Sugarbeet taproot metabolites after 40 days of storage at 5 °C compared with roots at harvest

Sugarbeet plants were grown in a greenhouse for 18 weeks, then the taproots were harvested, trimmed of leaves and petioles, washed, and either sampled at once or stored at 5 °C and high humidity. A longitudinal section of each root was freeze-dried and profiled by untargeted liquid chromatography–mass spectrometry. After harvest, the root stops importing sugar and must draw on its stored sucrose for respiration, while also coping with cold, wounding and dehydration. Cold storage also meets the biennial plant's vernalization requirement.

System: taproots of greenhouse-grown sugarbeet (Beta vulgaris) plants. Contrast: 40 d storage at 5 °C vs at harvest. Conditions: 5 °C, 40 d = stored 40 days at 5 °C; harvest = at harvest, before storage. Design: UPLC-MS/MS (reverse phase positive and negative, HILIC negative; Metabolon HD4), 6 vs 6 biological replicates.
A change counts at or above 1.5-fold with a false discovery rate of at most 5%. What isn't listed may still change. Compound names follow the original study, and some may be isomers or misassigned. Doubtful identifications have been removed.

Of 314 compounds tested, 2 were higher and 3 lower in “5 °C, 40 d” than in “harvest”.

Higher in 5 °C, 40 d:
Molecule	Factor
Raffinose	6.3x
Ornithine	4.7x

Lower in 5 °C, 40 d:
Molecule	Factor
Phosphocholine	3x
Salicylic acid	2.1x
NMN	1.9x

Raffinose, a trisaccharide made by adding galactose to sucrose, rises strongly (about 6-fold). Raffinose is known to build up in cold-stored beets and is a processing impurity. Ornithine also rises, while phosphocholine, salicylic acid and nicotinamide mononucleotide fall.